## Fecal metabolites in cats with alimentary small cell lymphoma compared with healthy cats

Feces from pet cats with alimentary small cell lymphoma were compared with feces from healthy cats using untargeted liquid chromatography–tandem mass spectrometry. Small cell lymphoma is a low-grade T-cell cancer of the intestinal wall in cats; it causes chronic gut signs and weight loss and can impair nutrient absorption.

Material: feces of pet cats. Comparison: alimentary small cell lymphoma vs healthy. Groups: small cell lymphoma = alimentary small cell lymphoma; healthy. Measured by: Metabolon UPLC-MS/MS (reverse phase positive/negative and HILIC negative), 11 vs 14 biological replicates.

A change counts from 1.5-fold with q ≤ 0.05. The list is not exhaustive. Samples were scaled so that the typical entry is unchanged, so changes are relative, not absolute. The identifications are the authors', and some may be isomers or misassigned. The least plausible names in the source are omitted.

Of 705 compounds tested, 45 were higher and 31 lower in “small cell lymphoma” than in “healthy”.

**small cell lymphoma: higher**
metabolite	fold	same_direction_in
FAHFA 18:1/18:0;O	23-fold	10/11
Docosahexaenoic acid	14-fold	10/11
FA 22:1	11-fold	10/11
FA 22:5	9.5-fold	10/11
FA 20:1	9.2-fold	10/11
EPA	8.6-fold	11/11
SM 33:1;O2 (tentative)	7.7-fold	11/11
10-Hydroxystearic acid	7.5-fold	10/11
Stearidonic acid	6.9-fold	11/11
CAR 16:0	6.6-fold	11/11
SM 18:1;O2/24:1 or SM 18:2;O2/24:0 (tentative)	6.5-fold	11/11
FA 19:1	6.1-fold	10/11
Succinic acid	5.9-fold	9/11
FA 22:2	5.8-fold	10/11
SM 18:1;O2/18:0	5.6-fold	10/11
FA 16:3	5.4-fold	11/11
Myristic acid	5.2-fold	11/11
gamma-Glu-Gln	4.9-fold	10/10
FA 16:2	4.9-fold	10/11
FA 20:2	4.9-fold	10/11
N-Oleoyl taurine	4.8-fold	9/10
Arachidonic acid	4.8-fold	10/11
LPC 18:0	4.8-fold	11/11
Cer 18:2;O2/16:0 (tentative)	4.7-fold	10/11
Oleic acid or Vaccenic acid	4.7-fold	10/11
Palmitoleic acid	4.2-fold	10/11
SM 42:3;O2 (tentative)	4.2-fold	9/9
LPC 18:1	4-fold	10/11
Cer 40:2;O2 (tentative)	4-fold	9/10
Cer 18:1;O2/24:2 (tentative)	3.9-fold	10/11
FA 18:3	3.9-fold	11/11
FA 20:3	3.8-fold	10/11
CAR 18:0	3.5-fold	9/11
FA 17:1	3.4-fold	10/11
SM 34:1;O2	3.4-fold	9/11
Mead acid	3.2-fold	10/11
Linoleic acid	3.2-fold	10/11
3-Hydroxyoleic acid (tentative)	3.1-fold	10/11
o-Tyrosine	2.9-fold	8/9
Palmitic acid	2.8-fold	8/11
Linoleoylglycine	2.7-fold	9/10
Lauric acid	2.6-fold	9/11
Cer 32:1;O2 (tentative)	2.3-fold	11/11
N-Acetyltyrosine	2.1-fold	9/10
2-Hydroxybutyric acid or 2-Hydroxyisobutyric acid	1.8-fold	10/11

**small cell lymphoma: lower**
metabolite	fold	same_direction_in
Equol	20-fold	8/9
Oxindole-3-acetic acid	8.9-fold	10/11
3-(3-Hydroxyphenyl)propanoic acid	8.4-fold	11/11
4-Hydroxybenzoic acid	4.5-fold	10/10
Carotene diol	4.3-fold	10/11
beta-Sitosterol	4.2-fold	11/11
Xylose	3.9-fold	6/6
Campesterol	3.7-fold	10/10
Indole-3-acetic acid	3.4-fold	10/11
LacCer 18:1;O2/16:0	3.4-fold	8/8
Pro-Hyp	3.3-fold	9/9
Biliverdin	3.3-fold	8/9
3-Methylglutaconic acid	3.1-fold	10/11
Bilirubin	3.1-fold	9/11
Azelaic acid	3.1-fold	10/11
PE 16:0_18:2	3-fold	9/9
FA 16:1;DC (tentative)	3-fold	10/11
alpha-Tocopherol acetate	2.9-fold	10/11
1-Methyluric acid	2.9-fold	5/5
Octadecenedioic acid (tentative)	2.7-fold	7/8
5alpha-Pregnan-3alpha,20beta-diol disulfate	2.6-fold	9/11
Sebacic acid	2.5-fold	10/11
Undecanedioic acid	2.4-fold	9/11
FA 12:1;DC (tentative)	2.3-fold	8/9
4-Acetamidobenzoic acid	2.2-fold	8/8
Adenosine	2.1-fold	11/11
Tetradecanedioic acid	2.1-fold	10/11
Hexadecanedioic acid	2-fold	10/11
Dihydroferulic acid	1.9-fold	10/10
Indole-3-carboxylic acid	1.8-fold	9/11
Dodecanedioic acid	1.8-fold	9/11

Free fatty acids rise broadly, including saturated, monounsaturated and omega-3 species such as docosahexaenoic acid and EPA, together with sphingomyelins, ceramides and lysophosphatidylcholines. This pattern fits fat malabsorption, but because these pet cats ate different diets, fish-based foods may account for part of the omega-3 increase. Plant-derived compounds, including the phytosterols beta-sitosterol and campesterol, and the bacterial soy-isoflavone product equol are lower, which may also partly reflect diet.